== Plasma lipids in rheumatoid arthritis patients responding to TNF-alpha inhibitors compared with healthy adults (positive-ion lipidomics) ==

Fasting plasma was compared between two groups. One was rheumatoid arthritis patients in remission or with low disease activity while treated with TNF-alpha inhibitors, biologic drugs that neutralize this inflammatory cytokine. The other was healthy adults. Lipids were profiled by untargeted liquid chromatography–mass spectrometry in positive ion mode.

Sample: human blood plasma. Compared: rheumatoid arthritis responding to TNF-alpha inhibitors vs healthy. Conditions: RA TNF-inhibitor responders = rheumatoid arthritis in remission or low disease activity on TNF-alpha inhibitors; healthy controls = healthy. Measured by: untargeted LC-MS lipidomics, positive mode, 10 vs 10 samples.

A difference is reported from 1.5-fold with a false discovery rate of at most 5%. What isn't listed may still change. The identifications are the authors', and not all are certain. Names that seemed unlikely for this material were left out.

Of 123 compounds tested, 4 were higher and 1 lower in “RA TNF-inhibitor responders” than in “healthy controls”.

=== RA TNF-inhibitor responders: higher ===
Molecule	Factor
LPE 16:1	3.5×
TG 14:0_15:0_16:0	2.4×
TG 14:0_16:0_16:0	2.3×
TG 14:0_16:0_18:0	2×

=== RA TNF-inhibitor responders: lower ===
Compound	Factor
SM 18:1;O2/25:0	1.7×

The higher triglycerides are fully saturated and each contains myristic acid (14:0) alongside palmitic or stearic acid. Lysophosphatidylethanolamine 16:1 is also higher, and a sphingomyelin with a 25:0 chain is lower. Patients and controls were not reported to be matched for diet, body weight or co-medications, all of which shape plasma triglyceride composition.